Capric acid

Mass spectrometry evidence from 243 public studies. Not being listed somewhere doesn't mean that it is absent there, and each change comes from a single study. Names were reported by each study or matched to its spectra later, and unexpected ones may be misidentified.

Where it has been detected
blood plasma (Homo sapiens): 32 studies
blood serum (Homo sapiens): 25 studies
feces (Homo sapiens): 18 studies
blood serum (Mus musculus): 18 studies
liver (Mus musculus): 15 studies
feces (Mus musculus): 11 studies
blood serum (Rattus norvegicus): 5 studies
cecal contents (Gallus gallus): 4 studies
cecal contents (Mus musculus): 4 studies
milk (Bos taurus): 3 studies
heart (Mus musculus): 3 studies
colon contents (Mus musculus): 3 studies
gastrocnemius muscle (Mus musculus): 3 studies
liver (Rattus norvegicus): 3 studies
blood serum (Sus scrofa): 3 studies
rumen fluid (Bos taurus): 2 studies
nasal lavage fluid (Homo sapiens): 2 studies
breast milk (Homo sapiens): 2 studies
skeletal muscle (Mus musculus): 2 studies
blood plasma (Mus musculus): 2 studies
brain (Mus musculus): 2 studies
longissimus dorsi muscle (Ovis aries): 2 studies
cultured cells (Saccharomyces cerevisiae): 2 studies
cultured cells (Salmonella enterica): 2 studies
skin (Ahaetulla prasina): 1 study
milk (Ailuropoda melanoleuca): 1 study
cultured cells (Alexandrium sp.): 1 study
cultured cells (Amphidinium sp.): 1 study
larva (Anisakis simplex): 1 study
colostrum (Bos taurus): 1 study
blood serum (Bos taurus): 1 study
mammary epithelial cells (Bos taurus): 1 study
cultured cells (Candida glabrata): 1 study
blood serum (Canis lupus familiaris): 1 study
blood plasma (Canis lupus familiaris): 1 study
rumen fluid (Capra hircus): 1 study
blood serum (Capra hircus): 1 study
feces (Cervus elaphus): 1 study
cultured cells (Chaetoceros sp.): 1 study
hypocotyl (Cucurbita moschata): 1 study
cultured cells (Ditylum sp.): 1 study
head (Drosophila melanogaster): 1 study
cultured cells (Dunaliella sp.): 1 study
brain (Eleutheronema tetradactylum): 1 study
liver (Eleutheronema tetradactylum): 1 study
cultured cells (Emiliania huxleyi): 1 study
milk (Equus asinus): 1 study
milk (Equus caballus): 1 study
feces (Felis catus): 1 study
seminal plasma (Gallus gallus): 1 study
cecum (Gallus gallus): 1 study
nasal cavity (Homo sapiens): 1 study
saliva (Homo sapiens): 1 study
bronchoalveolar lavage fluid (Homo sapiens with Mycoplasma pneumoniae): 1 study
aortic valve (Homo sapiens): 1 study
vagina (Homo sapiens): 1 study
MDA-MB-231 cells (Homo sapiens): 1 study
H1792 cells (Homo sapiens): 1 study
colostrum (Homo sapiens): 1 study
colon (Homo sapiens): 1 study
left atrial appendage (Homo sapiens): 1 study
synovial fluid (Homo sapiens): 1 study
tear fluid (Homo sapiens): 1 study
seminal plasma (Homo sapiens): 1 study
kidney (Homo sapiens): 1 study
AGS cells (Homo sapiens with Helicobacter pylori): 1 study
AGS cells (Homo sapiens with Helicobacter pylori with Latilactobacillus sakei): 1 study
AGS cells (Homo sapiens): 1 study
breast (Homo sapiens): 1 study
bronchial epithelial lining fluid (Homo sapiens): 1 study
sputum (Homo sapiens): 1 study
PC-3M cells (Homo sapiens): 1 study
patient-derived xenograft tumor (Homo sapiens with Mus musculus): 1 study
breast tumor (Homo sapiens): 1 study
semen (Homo sapiens): 1 study
milk (Homo sapiens): 1 study
glioblastoma xenograft (Homo sapiens with Mus musculus): 1 study
neuroepithelial stem cells (Homo sapiens): 1 study
urine (Homo sapiens): 1 study
pancreas (Homo sapiens): 1 study
beer residue (Hordeum vulgare with Triticum dicoccon): 1 study
leaf (Hordeum vulgare): 1 study
colon (Macaca fascicularis): 1 study
seed (Medicago truncatula): 1 study
brown adipocytes (Mus musculus): 1 study
sperm (Mus musculus): 1 study
femur (Mus musculus): 1 study
heart left ventricle (Mus musculus): 1 study
hepatocellular carcinoma (Mus musculus): 1 study
BV-2 cells (Mus musculus): 1 study
skin (Mus musculus): 1 study
subcutaneous adipose tissue (Mus musculus): 1 study
stomach (Mus musculus): 1 study
epididymal white adipose tissue (Mus musculus): 1 study
visceral white adipose tissue (Mus musculus): 1 study
kidney (Mus musculus): 1 study
striatum (Mus musculus): 1 study
blood serum (Oreochromis niloticus): 1 study
blood plasma (Oryctolagus cuniculus): 1 study
blood plasma (Ovis aries): 1 study
colonic contents (Ovis aries): 1 study
cheese (Ovis aries with Penicillium roqueforti): 1 study
feces (Panthera tigris altaica): 1 study
cultured cells (Phaeodactylum tricornutum): 1 study
cultured cells (Prymnesium sp.): 1 study
cultured cells (Pseudomonas aeruginosa): 1 study
colon (Rattus norvegicus): 1 study
feces (Rattus norvegicus): 1 study
blood plasma (Rattus norvegicus): 1 study
cultured cells (Staphylococcus aureus): 1 study
blood plasma (Sus scrofa): 1 study
backfat (Sus scrofa): 1 study
placenta (Sus scrofa): 1 study
milk (Sus scrofa): 1 study
heart (Sus scrofa): 1 study
liver (Sus scrofa): 1 study
cultured cells (Synechococcus sp.): 1 study
cultured cells (Tetraselmis chuii): 1 study
cultured cells (Thalassiosira sp.): 1 study
wine (Vitis vinifera with Saccharomyces cerevisiae with Torulaspora delbrueckii with Lachancea thermotolerans with Pichia kluyveri with Metschnikowia pulcherrima with Starmerella bacillaris with Kazachstania aerobia): 1 study
wine (Vitis vinifera with Saccharomyces cerevisiae): 1 study
agricultural soil (microbial community): 1 study
grassland soil (microbial community): 1 study
compost (microbial community): 1 study
forest soil (microbial community): 1 study
rhizosphere soil (microbial community with Solanum lycopersicum): 1 study
rhizosphere soil (microbial community with Solanum lycopersicum with Ralstonia solanacearum): 1 study
rhizosphere (microbial community with Nicotiana tabacum): 1 study
supragingival dental plaque (microbial community with Homo sapiens): 1 study
rhizosphere soil (microbial community with Glycine max): 1 study

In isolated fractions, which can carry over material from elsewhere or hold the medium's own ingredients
cultured cells, culture medium (Acinetobacter lwoffii): 1 study
Ect1/E6E7 cells, culture medium (Homo sapiens): 1 study
Ect1/E6E7 cells, culture medium (Homo sapiens with Acinetobacter lwoffii): 1 study
blastocyst, culture medium (Homo sapiens): 1 study
gastric cancer organoids, culture medium (Homo sapiens): 1 study
U251 cells, endoplasmic reticulum (Homo sapiens): 1 study
U251 cells, Golgi apparatus (Homo sapiens): 1 study
brain, Golgi apparatus (Homo sapiens): 1 study
cultured cells, culture medium (Lacticaseibacillus rhamnosus): 1 study
biological soil crust, soil water (microbial community): 1 study

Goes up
blood plasma of multiparous Holstein dairy cows | day of calving vs 21 days prepartum | 1.8-fold (n=22)
blood serum of adult male C57BL/6J mice | high-fat diet vs standard diet, wild type | 29-fold (n=4)
blood serum of adult male C57BL/6J mice | high-fat diet vs standard diet, NQO1 transgenic | 17-fold (n=5)
blood serum of Holstein dairy cattle | lactating cows vs heifers, both under normal conditions | 3.8-fold (n=6)
blood serum of 87-week-old female C57BL/6J mice | calorie restriction (fasted overnight) vs ad libitum feeding (not fasted) | 1.8-fold (n=8)
cecal contents of male mice with DSS-induced colitis | gliadin gavage vs vehicle, both with DSS colitis | 2-fold (n=6)
epididymal white adipose tissue of adult male C57BL/6J mice | high-fat diet vs standard diet, wild type | 3.1-fold (n=5)
epididymal white adipose tissue of adult male C57BL/6J mice | high-fat diet vs standard diet, NQO1 transgenic | 3.9-fold (n=5)
flash-frozen stool of human infants admitted to neonatal intensive care | second vs first sampling time point (about 3 weeks later) | 14-fold (n=16)
human feces | inflammatory bowel disease vs healthy controls | 1.6-fold (n=43)
whole larvae of the parasitic nematode Anisakis simplex | L4 larvae (from dolphin) vs L3 larvae (from hake) | 6.1-fold (n=4)
right hepatic lobe of mice | lethal-dose etomidate vs control | 2.7-fold (n=5)
liver of adult male C57BL/6J mice | high-fat diet vs standard diet, wild type | 2.4-fold (n=5)
liver of adult male C57BL/6J mice | high-fat diet vs standard diet, NQO1 transgenic | 2.9-fold (n=5)
rumen fluid of Holstein heifers | summer heat stress vs normal period, heifers | 1.9-fold (n=6)
rumen fluid of lactating Holstein cows vs rumen fluid of Holstein growing heifers | lactating cows vs growing heifers, normal period | 11-fold (n=6)
skeletal muscle of adult male C57BL/6J mice | high-fat diet vs standard diet, wild type | 2.8-fold (n=5)
skeletal muscle of adult male C57BL/6J mice | high-fat diet vs standard diet, NQO1 transgenic | 2.7-fold (n=5)
visceral white adipose tissue of adult male C57BL/6J mice | high-fat diet vs standard diet, wild type | 3.4-fold (n=5)
visceral white adipose tissue of adult male C57BL/6J mice | high-fat diet vs standard diet, NQO1 transgenic | 5.7-fold (n=5)

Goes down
human blood serum | non-functioning pituitary neuroendocrine tumor vs healthy | 1.7-fold (n=17)
human blood serum | liver cirrhosis vs healthy | 2.4-fold (n=26)
liver of male C57BL/6J mice | Malus hupehensis leaf extract (1.68 g/kg, 10 days) vs saline, both with carbon tetrachloride-induced liver injury | 1.7-fold (n=7)